CAR 5:0-DC

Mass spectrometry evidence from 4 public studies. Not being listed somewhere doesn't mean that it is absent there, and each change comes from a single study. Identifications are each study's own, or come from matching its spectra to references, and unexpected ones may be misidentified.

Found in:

* blood plasma (Homo sapiens)  1 study
* urine (Homo sapiens)  1 study
* cerebrospinal fluid (Homo sapiens)  1 study
* feces (Mus musculus)  1 study

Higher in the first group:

* feces of adult C57BL/6J mice | DSS-induced colitis vs untreated control | 16-fold (n=8)